**PC 18:1_22:6**

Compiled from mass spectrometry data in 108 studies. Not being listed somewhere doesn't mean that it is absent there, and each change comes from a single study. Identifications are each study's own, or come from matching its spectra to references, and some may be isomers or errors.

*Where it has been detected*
• blood plasma (Homo sapiens)  9 studies
• blood serum (Mus musculus)  9 studies
• liver (Mus musculus)  9 studies
• blood serum (Homo sapiens)  7 studies
• blood plasma (Mus musculus)  5 studies
• heart (Mus musculus)  4 studies
• blood serum (Rattus norvegicus)  4 studies
• brain (Mus musculus)  3 studies
• HCT116 cells (Homo sapiens)  2 studies
• cerebral cortex (Mus musculus)  2 studies
• hippocampus (Mus musculus)  2 studies
• skin (Mus musculus)  2 studies
• kidney (Mus musculus)  2 studies
• coelomic fluid (Azumapecten farreri)  1 study
• oocytes (Crassostrea gigas)  1 study
• kidney marrow (Danio rerio)  1 study
• cultured cells (Emiliania huxleyi)  1 study
• cultured cells (Emiliania huxleyi with Emiliania huxleyi virus)  1 study
• blood serum (Gallus gallus)  1 study
• blood (Homo sapiens)  1 study
• iPSC-derived brain organoids (Homo sapiens)  1 study
• colorectal tumor (Homo sapiens)  1 study
• diabetic foot ulcer (Homo sapiens with Staphylococcus aureus)  1 study
• NCI-H460 cells (Homo sapiens)  1 study
• HEC-1-B cells (Homo sapiens)  1 study
• cortical organoids (Homo sapiens)  1 study
• SH-SY5Y cells (Homo sapiens)  1 study
• Ramos cells (Homo sapiens)  1 study
• blood plasma (Homo sapiens with Trypanosoma brucei)  1 study
• gingiva (Homo sapiens)  1 study
• uterine fluid (Homo sapiens)  1 study
• meningioma (Homo sapiens)  1 study
• HepG2 cells (Homo sapiens)  1 study
• cerebral cortex (Homo sapiens)  1 study
• corpus callosum (Homo sapiens)  1 study
• PANC-1 cells (Homo sapiens)  1 study
• SW1990 cells (Homo sapiens)  1 study
• hemolymph plasma (Litopenaeus vannamei with Vibrio parahaemolyticus)  1 study
• hepatopancreas (Macrobrachium rosenbergii)  1 study
• gastrocnemius muscle (Mus musculus)  1 study
• lung (Mus musculus)  1 study
• feces (Mus musculus)  1 study
• bone marrow-derived dendritic cells (Mus musculus)  1 study
• striatum (Mus musculus)  1 study
• cancer-associated adipocytes (Mus musculus)  1 study
• bone marrow-derived osteoclasts (Mus musculus)  1 study
• colon (Mus musculus)  1 study
• medial prefrontal cortex (Mus musculus)  1 study
• frontal lobe (Mus musculus)  1 study
• skin wound (Mus musculus)  1 study
• spleen B cells (Mus musculus)  1 study
• MC3T3-E1 cells (Mus musculus)  1 study
• C2C12 cells (Mus musculus)  1 study
• hepatocytes (Mus musculus)  1 study
• cecal contents (Mus musculus)  1 study
• milk (Mus musculus)  1 study
• subcutaneous adipose tissue (Mus musculus)  1 study
• colon contents (Mus musculus)  1 study
• lens (Mus musculus)  1 study
• epididymal white adipose tissue (Mus musculus)  1 study
• skeletal muscle (Mus musculus)  1 study
• visceral white adipose tissue (Mus musculus)  1 study
• embryonic stem cells (Mus musculus)  1 study
• retina (Mus musculus)  1 study
• alveolar macrophages (Mus musculus)  1 study
• left ventricle (Papio anubis)  1 study
• cecal content (Rattus norvegicus)  1 study
• cardiomyocytes (Rattus norvegicus)  1 study
• CTX TNA2 cells (Rattus norvegicus)  1 study
• liver (Silurus meridionalis)  1 study
• heart (Sus scrofa)  1 study
• liver (Sus scrofa)  1 study
• blood serum (Sus scrofa)  1 study

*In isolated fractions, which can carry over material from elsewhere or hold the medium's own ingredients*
• retina, photoreceptor outer segments (Danio rerio)  1 study
• brain, synaptic junctions (Mus musculus)  1 study
• brain, crude synaptosomal fraction (Rattus norvegicus)  1 study
• brain, synaptosomes (Rattus norvegicus)  1 study
• brain, synaptic junctions (Rattus norvegicus)  1 study

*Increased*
• SV40 large T-immortalized mouse embryonic fibroblasts | TOFA (8 h) vs DMSO | 1.7-fold (n=3)
• SV40 large T-immortalized mouse embryonic fibroblasts | TOFA plus erastin vs erastin alone (8 h) | 1.9-fold (n=3)
• abdominal subcutaneous adipose tissue of C57BL/6J mice | beinaglutide vs vehicle (7 weeks), both on a high-fat diet | 1.8-fold (n=6)
• donor T follicular helper cells sorted from spleens of mouse recipients 8 days after LCMV infection | Acaca deficiency vs control, day 8 after LCMV infection | 1.7-fold (n=4)

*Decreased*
• blood plasma of mice | high-fat diet vs low-fat diet | 2.6-fold (n=7)
• human HepG2 hepatoma cells | palmitate (0.25 mM, 24 h) vs untreated | 2-fold (n=3)
• kidneys of male C57BL/6J mice | ischemia-reperfusion injury (45 days) vs uninjured, aged mice | 1.5-fold (n=3)
• skeletal muscle of adult male C57BL/6J mice | high-fat diet vs standard diet, wild type | 1.6-fold (n=5)
• skeletal muscle of adult male C57BL/6J mice | high-fat diet vs standard diet, NQO1 transgenic | 1.7-fold (n=5)
• abdominal subcutaneous adipose tissue of C57BL/6J mice | high-fat diet vs normal diet, both with vehicle | 1.7-fold (n=6)